## TG 14:0_30:0

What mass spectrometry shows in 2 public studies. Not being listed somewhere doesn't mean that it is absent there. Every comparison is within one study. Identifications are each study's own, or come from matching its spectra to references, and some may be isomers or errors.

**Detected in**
breast cancer cell lines (Homo sapiens) — 1 study
EO771 cells (Mus musculus) — 1 study

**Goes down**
palmitoleic acid (5 µM, 2 days) vs DMSO — mouse EO771 breast cancer cells — 1.7× (n=3)